## Ala-Tyr

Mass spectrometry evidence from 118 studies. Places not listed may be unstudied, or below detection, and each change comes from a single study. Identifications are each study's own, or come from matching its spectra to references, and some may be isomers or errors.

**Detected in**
feces (Mus musculus); 12 studies
feces (Homo sapiens); 5 studies
cecal contents (Mus musculus); 5 studies
colon contents (Mus musculus); 5 studies
liver (Mus musculus); 4 studies
colon (Mus musculus); 3 studies
intestinal contents (Mus musculus); 3 studies
rumen fluid (Bos taurus); 2 studies
feces (Bos taurus); 2 studies
cecal contents (Gallus gallus); 2 studies
root (Glycine max); 2 studies
blood serum (Homo sapiens); 2 studies
liver (Oncorhynchus mykiss); 2 studies
longissimus dorsi muscle (Ovis aries); 2 studies
feces (Rattus norvegicus); 2 studies
intestinal contents (Acrossocheilus fasciatus); 1 study
skin (Ahaetulla prasina); 1 study
cultured cells (Alexandrium pacificum); 1 study
jejunal contents (Anas platyrhynchos); 1 study
feces (Andrias davidianus); 1 study
hindgut (Apis mellifera); 1 study
leaf (Arabidopsis thaliana); 1 study
leaf (Arabidopsis thaliana with Pseudomonas syringae); 1 study
mycelium (Aspergillus fumigatus); 1 study
fruiting body (Auricularia heimuer); 1 study
cultured cells (Bacillus siamensis); 1 study
hemolymph (Bombus terrestris); 1 study
whole organism (Bombyx mori); 1 study
jejunum (Bos grunniens); 1 study
jejunum (Bos grunniens with Escherichia coli); 1 study
jejunum (Bos grunniens with Escherichia coli with Pediococcus pentosaceus); 1 study
liver (Bos taurus); 1 study
rumen epithelium (Bos taurus); 1 study
rectal contents (Bos taurus); 1 study
colostrum (Bos taurus); 1 study
leaf (Camellia sinensis); 1 study
ovary (Canis lupus familiaris); 1 study
skeletal muscle (Capra hircus); 1 study
antler tip mesenchyme (Cervus nippon); 1 study
leaf (Chimonobambusa quadrangularis); 1 study
mycelium (Cytospora chrysosperma); 1 study
biofilm (Enterococcus faecalis); 1 study
ileal contents (Gallus gallus); 1 study
breast muscle (Gallus gallus); 1 study
jejunal contents (Gallus gallus); 1 study
subcutaneous adipose tissue (Gallus gallus domesticus); 1 study
leaf (Glycine max); 1 study
seed (Glycine max); 1 study
stem (Glycine max); 1 study
liver (Homo sapiens); 1 study
HONE-1 cells (Homo sapiens); 1 study
T47D cells (Homo sapiens); 1 study
HCT116 cells (Homo sapiens); 1 study
saliva (Homo sapiens); 1 study
diabetic foot ulcer (Homo sapiens with Staphylococcus aureus); 1 study
podocytes (Homo sapiens); 1 study
AGS cells (Homo sapiens with Helicobacter pylori); 1 study
AGS cells (Homo sapiens with Helicobacter pylori with Latilactobacillus sakei); 1 study
AGS cells (Homo sapiens); 1 study
intestinal contents (Larimichthys crocea); 1 study
colon (Macaca fascicularis); 1 study
hepatopancreas (Macrobrachium rosenbergii); 1 study
intestinal contents (Micropterus salmoides); 1 study
chondrocytes (Mus musculus); 1 study
duodenal contents (Mus musculus); 1 study
jejunal contents (Mus musculus); 1 study
ileal contents (Mus musculus); 1 study
feces (Mus musculus with Chlamydia muridarum); 1 study
oral squamous cell carcinoma (Mus musculus); 1 study
jejunum (Mus musculus); 1 study
medial prefrontal cortex (Mus musculus); 1 study
frontal lobe (Mus musculus); 1 study
hippocampus (Mus musculus); 1 study
subcutaneous adipose tissue (Mus musculus); 1 study
colonic contents (Mus musculus); 1 study
feces (Panthera tigris altaica); 1 study
esophagus (Rattus norvegicus); 1 study
myocardium (Rattus norvegicus); 1 study
intestinal contents (Rattus norvegicus); 1 study
flower (Salix songarica); 1 study
leaf (Salix songarica); 1 study
cultured cells (Salmonella enterica); 1 study
liver (Silurus meridionalis); 1 study
intestinal contents (Siniperca chuatsi); 1 study
tuber (Solanum tuberosum); 1 study
feces (Sus scrofa); 1 study
biceps femoris muscle (Sus scrofa); 1 study
longissimus dorsi muscle (Sus scrofa); 1 study
IPEC-J2 cells (Sus scrofa); 1 study
IPEC-J2 cells (Sus scrofa with Porcine epidemic diarrhea virus); 1 study
IPEC-J2 cells (Sus scrofa with Rotavirus A); 1 study
IPEC-J2 cells (Sus scrofa with Rotavirus A with Porcine epidemic diarrhea virus); 1 study
feces (Taeniopygia guttata); 1 study
feces (Trachemys scripta elegans); 1 study
fruiting body (Tremella fuciformis); 1 study
compost (microbial community with Agaricus bisporus); 1 study
hindgut (microbial community with Bombus terrestris); 1 study

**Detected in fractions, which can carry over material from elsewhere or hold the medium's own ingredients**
cultured cells, culture medium (Aspergillus fumigatus); 1 study
cultured cells, culture medium (Enterococcus faecium); 1 study
cultured cells, outer membrane vesicles (Escherichia coli); 1 study
urine, extracellular vesicles (Homo sapiens); 1 study
Caco-2 cells, culture medium (Homo sapiens); 1 study
cultured cells, culture medium (Lacticaseibacillus rhamnosus); 1 study
cultured cells, culture medium (Lactobacillus fermentum); 1 study
cultured cells, culture medium (Lactobacillus rhamnosus); 1 study
cultured cells, outer membrane vesicles (Lactococcus lactis); 1 study
cultured cells, culture medium (Rhizopus microsporus); 1 study

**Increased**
conditioned MRS medium of Lacticaseibacillus rhamnosus M2b cultures | uric acid (6400 µmol/L, 48 h) vs MRS medium alone | 1.6-fold (n=6)

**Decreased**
colon tissue of male C57BL/6 mice | DSS-induced colitis vs healthy control | 5.4-fold (n=6)
brain heart infusion broth culture medium of Fusobacterium mortiferum ATCC 25557 | broth after Fusobacterium mortiferum growth vs uninoculated broth | 2.4-fold (n=4)
medial prefrontal cortex of adult male C57BL/6J mice | sodium butyrate (5 g/L, 1 week) vs untreated, both Scgn knockout | 15-fold (n=6)

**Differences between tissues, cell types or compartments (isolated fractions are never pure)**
Mus musculus | colonic vs duodenal contents, control mice | 17-fold lower (n=6)